== Small metabolites and peptides in Siamese Russell's viper (Daboia siamensis) venom ==

The Siamese Russell's viper is a Southeast Asian true viper whose venom strongly disturbs blood clotting. Its lyophilized venom was dissolved, deproteinated by 10 kDa centrifugal filtration, and profiled for small metabolites and peptides by hydrophilic-interaction LC-MS.

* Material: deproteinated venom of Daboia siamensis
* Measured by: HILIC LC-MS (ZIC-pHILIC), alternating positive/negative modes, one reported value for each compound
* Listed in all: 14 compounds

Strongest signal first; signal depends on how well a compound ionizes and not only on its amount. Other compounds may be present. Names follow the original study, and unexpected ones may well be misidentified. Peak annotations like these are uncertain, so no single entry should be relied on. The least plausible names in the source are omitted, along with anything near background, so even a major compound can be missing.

Rank	Metabolite
1	Citric acid
2	4-Guanidinobutanoic acid
3	N-Acetylneuraminic acid
4	Inosine
5	Pro-Pro
6	Imidazoleacetic acid
7	Pyroglutamic acid
8	Guanosine
9	Proline
10	Choline
11	Guanine
12	Creatine
13	2-Oxoarginine
14	Cytidine

Citric acid and 4-guanidinobutanoic acid stand out at the top. The purine nucleosides inosine and guanosine, along with guanine, also feature; purines such as these can cause hypotension and other cardiovascular effects in prey.